## Metabolites in medium conditioned by human primary fibroblasts treated with nicotinamide riboside

Human primary skin fibroblasts from one healthy donor line were given the NAD+ precursor nicotinamide riboside (NR, 1 mM) or vehicle for 24 h. The spent culture medium was then analysed with a targeted panel of polar metabolites. NR enters cells and is converted to NMN and then NAD+, but in solution it also breaks down on its own into nicotinamide and ribose.

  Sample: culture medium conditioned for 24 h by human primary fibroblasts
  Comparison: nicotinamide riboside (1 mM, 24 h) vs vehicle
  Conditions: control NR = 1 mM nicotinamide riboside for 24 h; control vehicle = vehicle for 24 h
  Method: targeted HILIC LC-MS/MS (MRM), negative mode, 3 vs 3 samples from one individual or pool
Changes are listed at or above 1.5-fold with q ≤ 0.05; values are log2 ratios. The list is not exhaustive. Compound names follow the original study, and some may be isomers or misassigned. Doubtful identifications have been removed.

Of 140 compounds tested, 3 were higher and none lower in “control NR” than in “control vehicle”.

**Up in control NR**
compound	log2_ratio	replicates_agreeing
Ribose	+5.5	3/3
Nicotinamide	+4.0	3/3
Inosine	+2.9	3/3

The compounds that rise, ribose and nicotinamide, are the two halves of the NR molecule, and inosine also rises. Because NR breaks down spontaneously in medium, these increases may partly reflect breakdown of the added compound rather than cellular NAD+ turnover. The three replicates per group are repeat cultures of one donor fibroblast line, not separate individuals.